**Metabolites detected in stems of Oldenlandia diffusa**

Oldenlandia diffusa, a herb of the Rubiaceae also called Hedyotis diffusa, is a common ingredient of Chinese herbal medicine. Stems were taken from nursery-grown plants at flowering, after the roots, leaves, flowers and fruits had been removed. The stems were freeze-dried, extracted in 70% methanol and analysed by widely targeted LC-MS/MS in negative ion mode.

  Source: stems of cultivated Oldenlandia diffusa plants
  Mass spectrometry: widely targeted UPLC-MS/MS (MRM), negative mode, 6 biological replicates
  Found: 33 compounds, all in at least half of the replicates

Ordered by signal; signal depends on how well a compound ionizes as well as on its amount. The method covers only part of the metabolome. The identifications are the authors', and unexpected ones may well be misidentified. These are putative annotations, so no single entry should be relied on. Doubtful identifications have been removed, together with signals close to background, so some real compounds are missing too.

2-Hydroxy-3-hydroxymethylanthraquinone; Deacetylasperuloside; Deacetylasperulosidic acid; 4-Hydroxybenzoic acid; 1-O-p-Coumaroyl-beta-D-glucose; 1-(4-Hydroxybenzoyl)glucose; 2-Hydroxy-3-methylanthraquinone; Ursolic acid (tentative); Asperulosidic acid; Rubiadin; Cryptochlorogenic acid; Monotropein; Deacetylasperulosidic acid methyl ester; Isoquercitrin; Coumaroylquinic acid; Vanillic acid; Loganic acid; 4-Hydroxybenzoic acid glucoside.
1-O-Vanilloylglucose; Lucidin; Geniposidic acid; Phenylacetic acid; 4-Hydroxybenzaldehyde; 5-p-Coumaroylquinic acid; 6-O-p-Coumaroylscandoside methyl ester; Hedyotisol A (tentative); Hedyotisol B (tentative); Sinapic acid; Syringic acid; Kaempferol 3-sophoroside; Quinolinic acid; Phosphoethanolamine; Asperulosidic acid methyl ester.

2-Hydroxy-3-hydroxymethylanthraquinone and 2-hydroxy-3-methylanthraquinone rank high alongside the iridoids deacetylasperuloside and deacetylasperulosidic acid. Simple phenolic glucosides such as 1-O-p-coumaroyl-beta-D-glucose and 1-(4-hydroxybenzoyl)glucose are also abundant. Because ionization efficiency differs between compounds, the ranking is a rough guide only.